**Negative-mode plasma metabolites of high-body-weight broiler chickens at 42 days**

Blood plasma was taken from the wing vein of 42-day-old broiler chickens of one commercial breed that weighed more than 3.1 kg. Broilers raised on the same genetics and management still vary widely in body weight. Plasma was extracted with acetonitrile and methanol and profiled by reversed-phase liquid chromatography–mass spectrometry in negative ion mode.

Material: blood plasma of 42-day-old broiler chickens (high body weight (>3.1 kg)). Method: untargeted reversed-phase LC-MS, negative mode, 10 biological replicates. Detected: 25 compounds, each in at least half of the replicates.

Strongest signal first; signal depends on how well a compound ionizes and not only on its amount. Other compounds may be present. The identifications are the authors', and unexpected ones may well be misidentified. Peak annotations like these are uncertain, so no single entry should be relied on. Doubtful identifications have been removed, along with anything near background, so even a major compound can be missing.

| compound | seen in |
| --- | --- |
| LPC 16:0 | 10/10 |
| LPC 18:0 | 10/10 |
| LPE 16:0 | 10/10 |
| Glu-Tyr | 10/10 |
| LPC 16:1 | 10/10 |
| gamma-Glu-Phe | 10/10 |
| LPE 18:1 | 10/10 |
| Glu-Ile | 10/10 |
| LPC 22:6 | 10/10 |
| 9,10-DiHOME | 10/10 |
| Inosine | 10/10 |
| Hexadecanedioic acid | 10/10 |
| Pantothenic acid | 10/10 |
| LPC 20:5 | 10/10 |
| Glu-Val | 10/10 |
| Biliverdin | 10/10 |
| 13-HODE | 10/10 |
| Uridine | 10/10 |
| Xanthosine | 10/10 |
| LPI 18:2 | 10/10 |
| Cholic acid | 9/10 |
| Pro-Hyp | 10/10 |
| Indoxyl sulfate | 10/10 |
| Tetradecanedioic acid | 10/10 |
| Deoxyinosine | 10/10 |

Lysophospholipids, led by LPC 16:0, take the top of the list, alongside gamma-glutamyl and glutamyl dipeptides. Linoleic acid-derived oxylipins such as 9,10-DiHOME and 13-HODE appear, as do nucleosides, the bile acid cholic acid and the gut microbial tryptophan product indoxyl sulfate.